# Fecal polar metabolites in cow's milk-allergic infants at baseline and after 6 months on synbiotic amino acid formula

Infants with IgE-mediated cow's milk allergy were fed an amino acid-based formula supplemented with oligofructose, inulin and the probiotic Bifidobacterium breve M-16V. Stool collected at the start of the intervention was compared with stool from the same infants six months later. All infants here were found tolerant to cow's milk by a double-blind food challenge at 12 months. The infants were 3 to 13 months old at entry, so the interval also covers substantial growth and dietary development.

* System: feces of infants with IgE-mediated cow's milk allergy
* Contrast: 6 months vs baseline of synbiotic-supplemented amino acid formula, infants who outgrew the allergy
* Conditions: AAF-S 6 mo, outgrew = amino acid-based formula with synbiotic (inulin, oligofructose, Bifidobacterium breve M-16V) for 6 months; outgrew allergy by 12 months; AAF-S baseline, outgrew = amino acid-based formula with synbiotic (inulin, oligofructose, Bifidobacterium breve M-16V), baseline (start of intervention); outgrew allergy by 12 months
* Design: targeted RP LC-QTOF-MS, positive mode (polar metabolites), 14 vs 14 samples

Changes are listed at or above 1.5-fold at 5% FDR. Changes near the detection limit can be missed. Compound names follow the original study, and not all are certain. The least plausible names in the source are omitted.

Of 64 compounds compared, none was higher and 1 lower in “AAF-S 6 mo, outgrew” than in “AAF-S baseline, outgrew”.

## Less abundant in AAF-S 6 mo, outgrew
* Cadaverine — 5.9x

Cadaverine, a diamine made by bacterial decarboxylation of lysine, was lower after six months. Because the comparison spans six months of infant development and diet, the decline cannot be attributed to the synbiotic alone; a similar fall may occur with age on any formula.